## Serum metabolites of NEC-model neonatal mice given low-dose Bifidobacterium longum subsp. infantis

Mouse pups were given live Bifidobacterium longum subsp. infantis YLGB-1496, a strain isolated from human milk, by mouth at a low dose for nine days, with an experimental model of necrotizing enterocolitis (NEC) induced over the same period. Their serum at 13 days of age is compared with that of pups that received saline and underwent the same NEC induction. Metabolites were measured by untargeted negative-mode LC-MS.

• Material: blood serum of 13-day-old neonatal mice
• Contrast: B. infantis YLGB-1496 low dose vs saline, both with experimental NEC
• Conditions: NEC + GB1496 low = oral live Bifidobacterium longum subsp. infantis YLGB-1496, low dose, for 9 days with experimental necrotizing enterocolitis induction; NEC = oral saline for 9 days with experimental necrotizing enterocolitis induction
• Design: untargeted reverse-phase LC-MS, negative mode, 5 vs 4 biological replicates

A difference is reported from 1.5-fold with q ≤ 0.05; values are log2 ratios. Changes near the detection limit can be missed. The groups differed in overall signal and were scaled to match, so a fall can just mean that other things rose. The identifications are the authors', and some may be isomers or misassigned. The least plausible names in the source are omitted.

Of 75 compounds tested, 3 were higher and 13 lower in “NEC + GB1496 low” than in “NEC”.

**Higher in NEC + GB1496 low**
molecule	log2_ratio	same_direction_in
Phenol sulfate	+2.1	5/5
Chenodeoxycholic acid	+0.8	5/5
Deoxyuridine	+0.7	5/5

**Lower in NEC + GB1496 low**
metabolite	log2_ratio	same_direction_in
Malic acid	-2.9	5/5
alpha-Muricholic acid	-2.8	5/5
N-Acetylglutamic acid	-2.7	5/5
Inosine	-2.2	5/5
Xanthine	-1.9	5/5
Xanthosine	-1.8	5/5
3-Hydroxy-3-methylglutaric acid	-1.6	5/5
4-Pyridoxic acid	-1.2	5/5
Riboflavin	-1.0	5/5
Tetradecanedioic acid	-0.7	5/5
Hexadecanedioic acid	-0.7	5/5
Inositol	-0.6	5/5
Capryloylglycine	-0.6	4/5

Pups given the probiotic have lower levels of the purine products inosine, xanthine and xanthosine, and of malic acid and alpha-muricholic acid. These are the same metabolites that rise when NEC is induced without the probiotic. Phenol sulfate is the clearest increase, and it is a host conjugate of a phenol made by gut bacteria.